# Metabolites in sham-operated mouse kidney (Insig1 flox/flox controls)

Left kidneys were taken from male C57BL/6J mice carrying floxed Insig1 alleles without Cre, 14 days after a sham operation. These mice served as controls in a study of unilateral ureteral obstruction, a surgical model of kidney fibrosis. Whole-kidney extracts were profiled by untargeted reverse-phase liquid chromatography–tandem mass spectrometry.

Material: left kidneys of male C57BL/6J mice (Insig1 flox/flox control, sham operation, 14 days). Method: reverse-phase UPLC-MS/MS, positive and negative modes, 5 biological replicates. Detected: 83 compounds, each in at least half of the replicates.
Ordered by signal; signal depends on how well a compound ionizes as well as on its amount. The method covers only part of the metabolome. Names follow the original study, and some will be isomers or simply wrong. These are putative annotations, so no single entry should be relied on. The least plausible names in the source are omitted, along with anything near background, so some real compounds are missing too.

- Isoleucine
- Glutamic acid
- Lysine
- Betaine
- Carnitine
- Glutamine
- Threonine
- Alanine
- Aspartic acid
- Phosphocholine
- Histidine
- Inosine
- Methionine
- Xanthine
- Asparagine
- Ornithine
- Pyroglutamic acid
- Taurine
- Nicotinamide riboside
- NMN
- Retinol
- 2-Aminoadipic acid
- Hypoxanthine
- 4-Guanidinobutanoic acid
- CMP
- Tyrosine
- Serine
- CAR 16:0
- Lactic acid
- Spermine
- Argininosuccinic acid
- Succinic acid
- 1-Methylnicotinamide
- Leucine
- N-Acetylglucosamine
- Glycerophosphocholine
- Guanosine
- Phosphoethanolamine
- Thiamine
- FAD
- Methylimidazoleacetic acid
- Creatine
- Docosapentaenoic acid
- FMN
- Cystine
- Isocitric acid
- ADP
- Phosphate
- Dimethylglycine
- Sphingosine
- Guanidoacetic acid
- 1-Methylhistidine
- Adenine
- Methionine sulfoxide
- Glucuronic acid
- Uric acid
- Glucose 1-phosphate
- NAD+
- Pantothenic acid
- Fumaric acid
- Adenosine
- Valine
- N6-Acetyllysine
- Citrulline
- Xanthosine
- Corticosterone
- Linoleic acid
- UMP
- S-Adenosylhomocysteine
- Phenyllactic acid
- 3-Methyl-2-oxovaleric acid
- Indole-3-acetic acid
- N-Acetylputrescine
- Kynurenic acid
- IMP
- Anthranilic acid
- 5-Hydroxyindoleacetic acid
- Phenylacetylglutamine
- Taurocholic acid
- Riboflavin
- Phenylpyruvic acid
- Xanthurenic acid
- Cysteine

Amino acids, betaine, carnitine and phosphocholine dominate the top of the list. The NAD+ precursors nicotinamide riboside and NMN are also detected. Isoleucine and leucine are isomers, so their split between the two names may not be reliable, and untargeted signal intensities are only loosely comparable between different compounds.